== dCMP ==

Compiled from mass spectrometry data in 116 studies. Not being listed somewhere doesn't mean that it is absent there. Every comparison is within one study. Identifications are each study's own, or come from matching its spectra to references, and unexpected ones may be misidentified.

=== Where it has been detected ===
  feces (Mus musculus); 10 studies
  cecal contents (Mus musculus); 5 studies
  colon contents (Mus musculus); 5 studies
  liver (Mus musculus); 4 studies
  cultured cells (Escherichia coli); 3 studies
  feces (Homo sapiens); 3 studies
  intestinal contents (Mus musculus); 3 studies
  heart (Mus musculus); 3 studies
  rumen fluid (Bos taurus); 2 studies
  cecal contents (Gallus gallus); 2 studies
  intestinal contents (Larimichthys crocea); 2 studies
  cultured cells (Microcystis aeruginosa); 2 studies
  bone marrow-derived dendritic cells (Mus musculus); 2 studies
  brain (Mus musculus); 2 studies
  liver (Oncorhynchus mykiss); 2 studies
  cultured cells (Acidithiobacillus ferrooxidans); 1 study
  salivary gland (Aedes aegypti); 1 study
  jejunal contents (Anas platyrhynchos); 1 study
  polyp (Aurelia coerulea); 1 study
  polyp (Aurelia coerulea with Bacillus paramycoides); 1 study
  whole organism (Bombyx mori); 1 study
  rectal contents (Bos taurus); 1 study
  cultured cells (Chlorella sp.); 1 study
  cultured cells (Comamonas testosteroni); 1 study
  visceral mass (Corbicula fluminea); 1 study
  intestine (Ctenopharyngodon idella); 1 study
  root (Cucurbita pepo); 1 study
  liver (Eleutheronema tetradactylum); 1 study
  cultured cells (Enterococcus faecalis); 1 study
  feces (Felis catus); 1 study
  trophozoites (Giardia duodenalis); 1 study
  trophozoites (Giardia duodenalis with Giardia lamblia virus); 1 study
  leaf (Ginkgo biloba); 1 study
  erythroblasts (Homo sapiens); 1 study
  HEK293 cells (Homo sapiens); 1 study
  HCT116 cells (Homo sapiens); 1 study
  H1792 cells (Homo sapiens); 1 study
  HK-2 cells (Homo sapiens); 1 study
  THLE-2 cells (Homo sapiens); 1 study
  SCC13 cells (Homo sapiens); 1 study
  MCF-7 cells (Homo sapiens); 1 study
  activated T cells (Homo sapiens); 1 study
  Panc 10.05 cells (Homo sapiens); 1 study
  ISE6 cells (Ixodes scapularis); 1 study
  ISE6 cells (Ixodes scapularis with Anaplasma phagocytophilum); 1 study
  ISE6 cells (Ixodes scapularis with Borrelia burgdorferi); 1 study
  ISE6 cells (Ixodes scapularis with Rickettsia buchneri); 1 study
  cultured cells (Klebsiella pneumoniae); 1 study
  duodenal contents (Mus musculus); 1 study
  jejunal contents (Mus musculus); 1 study
  ileal contents (Mus musculus); 1 study
  lung (Mus musculus with Aspergillus fumigatus); 1 study
  oral squamous cell carcinoma (Mus musculus); 1 study
  heart left ventricle (Mus musculus); 1 study
  hepatocellular carcinoma (Mus musculus); 1 study
  jejunum (Mus musculus); 1 study
  colon (Mus musculus); 1 study
  MSIE cells (Mus musculus); 1 study
  intestine (Mus musculus); 1 study
  lung (Mus musculus); 1 study
  NIH-3T3 cells (Mus musculus); 1 study
  placenta (Mus musculus); 1 study
  embryonic fibroblasts (Mus musculus); 1 study
  peritoneal macrophages (Mus musculus); 1 study
  bone marrow-derived macrophages (Mus musculus); 1 study
  cultured cells (Nostoc sp.); 1 study
  rumen fluid (Ovis aries); 1 study
  longissimus dorsi muscle (Ovis aries); 1 study
  cultured cells (Prochlorococcus marinus); 1 study
  cultured cells (Pseudomonas aeruginosa); 1 study
  cultured cells (Pseudomonas protegens); 1 study
  cecal content (Rattus norvegicus); 1 study
  kidney (Rattus norvegicus); 1 study
  feces (Rhinolophus ferrumequinum); 1 study
  cultured cells (Saccharomyces cerevisiae); 1 study
  cultured cells (Salmonella enterica); 1 study
  intestine (Seriola dumerili); 1 study
  liver (Silurus meridionalis); 1 study
  cultured cells (Staphylococcus aureus); 1 study
  cultured cells (Streptococcus pneumoniae); 1 study
  cultured cells (Streptococcus pyogenes); 1 study
  cultured cells (Streptomyces clavuligerus); 1 study
  heart (Sus scrofa); 1 study
  cultured cells (Synechococcus sp.); 1 study
  feces (Trachemys scripta elegans); 1 study
  cultured cells (microbial community); 1 study
  hindgut (microbial community with Bombus terrestris); 1 study

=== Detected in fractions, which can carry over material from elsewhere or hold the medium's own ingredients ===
  cultured cells, culture medium (Akkermansia muciniphila); 1 study
  cell suspension culture, soluble fraction (Arabidopsis thaliana); 1 study
  cultured cells, culture medium (Aspergillus fumigatus); 1 study
  duodenum, mucus (Camelus bactrianus); 1 study
  jejunum, mucus (Camelus bactrianus); 1 study
  ileum, mucus (Camelus bactrianus); 1 study
  cultured cells, culture medium (Lacticaseibacillus rhamnosus); 1 study
  cultured cells, culture medium (Limosilactobacillus fermentum); 1 study
  proximal colon, mucus (Mus musculus); 1 study
  mid colon, mucus (Mus musculus); 1 study

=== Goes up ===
  human T cells expanded in culture from peripheral blood mononuclear cells after anti-CD3/CD28 activation; 10 mM lactic acid vs control medium (12 days): 1.7× (n=4)
  axenic amastigotes of Leishmania mexicana; HD871-1 (36 h) vs DMSO vehicle: 3× (n=4)
  cecal contents of mice; intestinal Muc2 knockout vs wild type, both with cerulein-induced acute pancreatitis: 2.9× (n=5)
  cecal content of 7-week-old female C57BL/6 mice; Charles River (hyperparasitemia-susceptible) vs Jackson (resistant) vendor mice: 7.8× (n=6)
  cecal content of 7-week-old female C57BL/6 mice; Envigo (hyperparasitemia-susceptible) vs Jackson (resistant) vendor mice: 3.4× (n=6)
  cells of Klebsiella pneumoniae clinical isolate KPC2 vs cells of Klebsiella pneumoniae clinical isolate AJ218; strain KPC2 vs strain AJ218, both in RPMI 1640 medium: 2.4× (n=6)
  Escherichia coli K-12 cells grown in shake flasks; stationary phase (1 d) vs exponential phase, on glucose: 5.4× (n=3)
  Escherichia coli K-12 cells grown in shake flasks; stationary phase (3 d) vs exponential phase, on glucose: 8.9× (n=3)
  human erythroblasts differentiated in culture from cord blood CD34+ cells; 0.2 µM DZNep (4 days) vs DMSO: 1.8× (n=3)
  feces of mice; non-absorbable antibiotics vs saline, both after total lung irradiation: 3.5× (n=6)
  lung of female ApoE-/- mice; cigarette smoke vs filtered air, 3 months: 1.9× (n=9)
  lung of female ApoE-/- mice; cigarette smoke vs filtered air, 6 months: 1.7× (n=9)
  immortalized mouse small intestinal epithelial (MSIE) cells; 2 mM butyrate (2 days) vs untreated: 2.4× (n=4)
  thioglycolate-elicited peritoneal macrophages of mice, adherence-purified in culture; GABA during elicitation vs no GABA, both M1-polarized for 12 h: 3× (n=6)

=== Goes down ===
  LB broth culture supernatant for Sphingomonas paucimobilis; Sphingomonas paucimobilis-conditioned vs uninoculated LB medium: 11× (n=3)
  cells of the clinical Escherichia coli isolate MS14387; pooled human serum vs RPMI medium (2 h): 1.6× (n=6)
  cells of Streptococcus pyogenes strain SP444 (M4); pooled human serum vs RPMI 1640 medium: 2.4× (n=6)
  Streptococcus pneumoniae D39 cells grown in chemically defined medium; zinc stress vs untreated: 1.7× (n=6)
  Streptococcus pneumoniae D39 cells grown in chemically defined medium; spxB lctO double mutant vs wild type: 1.7× (n=6)
  Escherichia coli K-12 cells grown in shake flasks; acetate vs glucose as carbon source: 2.1× (n=3)
  Escherichia coli K-12 cells grown in shake flasks; glucosamine vs glucose as carbon source: 1.6× (n=3)
  Escherichia coli K-12 cells grown in shake flasks; pyruvate vs glucose as carbon source: 1.9× (n=3)
  immortalized mouse embryonic fibroblasts (Pkm2 floxed, Cre-ER); Pkm2 knockout (4-hydroxytamoxifen-induced Cre-ER) vs wild type: 1.6× (n=4)
  feces of female C57BL/6J mice; antibiotic treatment vs untreated: 39× (n=8)
  intestinal contents of seven-month-old male farmed large yellow croaker (Larimichthys crocea); high vs low muscle elasticity, males: 23× (n=3)
  liver of C57BL/6 mice; postnatal day 56 vs postnatal day 21, vehicle-treated: 1.5× (n=6)